**Metabolites in plasma of control rats, HILIC positive-ion mode**

Blood plasma was taken from solvent-injected control rats in a study of monocrotaline-induced pulmonary arterial hypertension and gut microbiota. Extracts were separated by hydrophilic interaction chromatography and detected by high-resolution mass spectrometry in positive-ion mode, which favours choline-containing lipids, amines and acylcarnitines.

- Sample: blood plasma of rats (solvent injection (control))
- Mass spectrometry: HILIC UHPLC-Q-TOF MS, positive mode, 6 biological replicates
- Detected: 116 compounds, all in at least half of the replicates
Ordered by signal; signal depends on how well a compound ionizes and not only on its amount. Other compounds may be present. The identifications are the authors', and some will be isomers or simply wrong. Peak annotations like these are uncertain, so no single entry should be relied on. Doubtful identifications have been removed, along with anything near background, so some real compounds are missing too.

Rank	Compound
1	LPC 16:0
2	PC 16:0_18:2
3	Carnitine
4	LPC 18:0
5	CAR 2:0
6	LPC 18:2
7	SM 34:1;O2
8	Betaine
9	PC 18:1_18:1
10	Arginine
11	SM 18:1;O2/24:1
12	LPC 18:1
13	Nicotinamide
14	Trigonelline
15	Creatinine
16	PC 16:0_22:6
17	Creatine
18	Proline
19	PC 16:0_16:0
20	PC 18:0_22:6
21	Anserine
22	Isobutyrylcarnitine
23	Valine
24	3-Methylhistidine
25	CAR 3:0
26	Histidine
27	Stachydrine
28	5-Aminovaleric acid betaine
29	MG 18:0
30	Urea
31	Tyrosine
32	LPC 15:0
33	LPC 17:0
34	CAR 5:0
35	Phenylalanine
36	MG 16:0
37	SM 18:1;O2/18:0
38	LPC 14:0
39	Pro-Hyp
40	Cholesterol
41	Trimethylamine N-oxide
42	ADMA
43	LPC O-16:0
44	PC O-16:0/20:4
45	Lysine
46	3-Hydroxybutyrylcarnitine
47	N6,N6,N6-Trimethyllysine
48	Glutamine
49	4-Guanidinobutanoic acid
50	SM 18:1;O2/18:1
51	Choline
52	Sphingosine
53	PC 14:0_16:0
54	5'-Methylthioadenosine
55	PC O-16:0/18:1
56	Pyroglutamic acid
57	LPE 16:0
58	Pantothenic acid
59	3-Hydroxyisovalerylcarnitine
60	Methionine
61	Thymine
62	Pipecolic acid
63	Arg-Glu
64	Dimethylglycine
65	CAR 16:0
66	Cholic acid
67	LPE 18:1
68	CAR 18:1
69	CAR 6:0
70	Ergothioneine
71	1-Methylnicotinamide
72	PI 18:0_20:4
73	1-Methyladenosine
74	PE 18:1_18:1
75	CAR 18:2
76	4-Pyridoxic acid
77	S1P d18:1
78	Val-Ser
79	CAR 8:0
80	CAR 14:0
81	AMP
82	Genistein
83	3-(3-Hydroxyphenyl)propanoic acid
84	Thiamine
85	7-Methylguanine
86	Oleoyl ethanolamide
87	Ala-Pro
88	CAR 12:0
89	Kynurenic acid
90	Ala-Gln
91	Cystine
92	Cer 18:1;O2/18:0
93	Nicotinic acid
94	gamma-Muricholic acid
95	gamma-Glu-Phe
96	Pro-Val
97	Uridine
98	ADP
99	Val-Asp
100	Glutarylcarnitine
101	Equol
102	Hypoxanthine
103	Glutathione
104	Val-Pro
105	Pyridoxal
106	Riboflavin
107	Glutamic acid
108	Ascorbic acid
109	Biliverdin
110	CAR 16:0;OH
111	Taurodeoxycholic acid
112	p-Cresol glucuronide
113	Kynurenine
114	Xanthurenic acid
115	3-Ureidopropionic acid
116	Xanthine

Lysophosphatidylcholines, phosphatidylcholines and sphingomyelins dominate, together with carnitine, acetylcarnitine (CAR 2:0) and betaine. Plant-derived compounds such as trigonelline, stachydrine and genistein probably come from the chow, and equol is made from soy isoflavones by gut bacteria.